**PC 17:0_22:6**

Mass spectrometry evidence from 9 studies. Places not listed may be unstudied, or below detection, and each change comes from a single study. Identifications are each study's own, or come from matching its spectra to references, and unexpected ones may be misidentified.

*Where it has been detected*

  blood serum (Mus musculus) [4 studies]
  liver (Mus musculus) [3 studies]
  blood plasma (Homo sapiens) [1 study]
  colon (Mus musculus) [1 study]